== Untargeted negative-mode metabolites in feces of healthy adults ==

Morning stool from healthy adult controls was extracted with water and methanol and profiled by untargeted reverse-phase liquid chromatography with time-of-flight mass spectrometry in negative ionisation mode. These controls were recruited alongside patients with irritable bowel syndrome at Chinese medicine clinics in Hong Kong. Much of the fecal metabolome is shaped by gut bacteria, which convert host bile acids and bilirubin and ferment dietary components.

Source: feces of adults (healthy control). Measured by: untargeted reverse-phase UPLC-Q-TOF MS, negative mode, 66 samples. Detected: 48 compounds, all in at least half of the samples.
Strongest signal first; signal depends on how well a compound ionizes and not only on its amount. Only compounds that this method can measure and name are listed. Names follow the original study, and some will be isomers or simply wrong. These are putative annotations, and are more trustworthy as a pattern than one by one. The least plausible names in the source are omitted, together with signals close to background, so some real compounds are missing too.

rank	name	detected_in
1	Lithocholic acid	66/66
2	Cholic acid	66/66
3	Urobilin	66/66
4	Phenyllactic acid	66/66
5	Malic acid	66/66
6	7-Ketodeoxycholic acid	66/66
7	Dodecanedioic acid	65/66
8	Leucine or Isoleucine	66/66
9	Xanthine	66/66
10	3-Methyl-2-oxovaleric acid	66/66
11	Pantothenic acid	66/66
12	Glutamic acid	66/66
13	Sebacic acid	66/66
14	9-HODE	66/66
15	3-Hydroxy-3-methylglutaric acid	66/66
16	Gluconic acid	66/66
17	Uridine	66/66
18	Phenylalanine	66/66
19	Linoleic acid	66/66
20	Tyrosine	66/66
21	Suberic acid	66/66
22	Hippuric acid or 4-Acetamidobenzoic acid	66/66
23	Urobilinogen	64/66
24	Succinic acid	66/66
25	Indole-3-carboxaldehyde	66/66
26	Hydroxyisocaproic acid	66/66
27	Methionine	66/66
28	Aspartic acid	66/66
29	Hypoxanthine	66/66
30	Oleic acid	66/66
31	Lactic acid	66/66
32	N-Acetylglucosamine	66/66
33	Deoxyinosine	66/66
34	Glycodeoxycholic acid	66/66
35	5-Hydroxyindoleacetic acid	66/66
36	N-Acetylneuraminic acid	66/66
37	Enterodiol	66/66
38	Rhamnose	66/66
39	N-Acetylmuramic acid	66/66
40	Cytidine	66/66
41	Adenosine	66/66
42	Alanine	66/66
43	Arachidonic acid	66/66
44	Proline	66/66
45	3-Hydroxydodecanoic acid	66/66
46	Palmitic acid	66/66
47	Serine	66/66
48	GABA	66/66

Bile acids rank highly, including the bacterial secondary bile acid lithocholic acid and 7-ketodeoxycholic acid alongside cholic acid. Urobilin and urobilinogen are products of microbial bilirubin reduction. N-acetylmuramic acid is a component of bacterial cell walls, and enterodiol is a lignan made by gut bacteria from dietary plant compounds.